**Sucrose 6-phosphate**

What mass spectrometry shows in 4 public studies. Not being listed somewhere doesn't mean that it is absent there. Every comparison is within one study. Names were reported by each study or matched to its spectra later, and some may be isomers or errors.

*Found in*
* leaf (Avena sativa): 1 study
* cultured cells (Chromochloris zofingiensis): 1 study
* rhizome (Paris polyphylla): 1 study
* leaf (Zea mays): 1 study

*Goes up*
* leaves of Zea mays B73 seedlings; PEG-6000 osmotic stress (48 h) vs before treatment: 2.6-fold (n=3)
* leaves of Zea mays B73 seedlings; PEG-6000 osmotic stress (96 h) vs before treatment: 3-fold (n=3)

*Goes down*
* leaves of Zea mays B73 seedlings; 48 h re-watering vs 96 h PEG-6000 osmotic stress: 2.2-fold (n=3)